# MGDG 32:3

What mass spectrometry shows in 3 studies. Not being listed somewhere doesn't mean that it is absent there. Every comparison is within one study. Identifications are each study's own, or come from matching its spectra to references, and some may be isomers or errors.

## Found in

• cultured cells (Chaetoceros tenuissimus): 1 study
• leaf (Solanum lycopersicum): 1 study
• ocean water column (microbial community): 1 study